alpha-CEHC

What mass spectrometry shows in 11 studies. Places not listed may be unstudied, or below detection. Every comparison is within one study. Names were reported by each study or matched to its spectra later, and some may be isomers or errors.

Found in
- blood serum (Mus musculus)	3 studies
- blood serum (Homo sapiens)	2 studies
- blood plasma (Homo sapiens)	2 studies
- blood serum (Rattus norvegicus)	2 studies
- feces (Felis catus)	1 study
- fetal serum (Mus musculus)	1 study
- blood plasma (Rattus norvegicus)	1 study

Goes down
- high-fat high-fructose diet vs basal diet (10 weeks) [blood plasma of male Sprague-Dawley rats]: 4.1-fold (n=6)
- oxymatrine 160 mg/kg (8 weeks) vs untreated, both on high-fat diet [serum of Sprague-Dawley rats]: 2.5-fold (n=6)